TG 66:10

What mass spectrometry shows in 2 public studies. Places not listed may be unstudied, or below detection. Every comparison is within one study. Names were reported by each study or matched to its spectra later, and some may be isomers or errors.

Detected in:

* ovary (Mytilus edulis) — 1 study
* testis (Mytilus edulis) — 1 study
* ocean water column (microbial community) — 1 study